HexCer 18:1;O3/22:0;O

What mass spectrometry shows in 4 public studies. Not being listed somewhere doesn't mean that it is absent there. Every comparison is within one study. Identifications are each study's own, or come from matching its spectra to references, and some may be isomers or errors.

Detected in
• shoot (Arabidopsis thaliana) — 2 studies
• root (Arabidopsis thaliana) — 1 study
• seedling (Arabidopsis thaliana) — 1 study
• seed (Chenopodium album) — 1 study
• seed (Chenopodium formosanum) — 1 study
• seed (Chenopodium quinoa) — 1 study

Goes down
• 30 ng/ml tunicamycin vs 0.003% DMSO mock, ire1a ire1b double mutant, in shoots of 14-day-old Arabidopsis thaliana seedlings grown in vitro: 1.6x (n=6)
• 100 ng/ml tunicamycin vs 0.01% DMSO mock, ire1a ire1b double mutant, in shoots of 14-day-old Arabidopsis thaliana seedlings grown in vitro: 2.1x (n=6)
• ire1a ire1b double mutant vs wild type, both on 30 ng/ml tunicamycin, in shoots of 14-day-old Arabidopsis thaliana seedlings grown in vitro: 1.6x (n=6)
• ire1a ire1b double mutant vs wild type, both on 100 ng/ml tunicamycin, in shoots of 14-day-old Arabidopsis thaliana seedlings grown in vitro: 2x (n=6)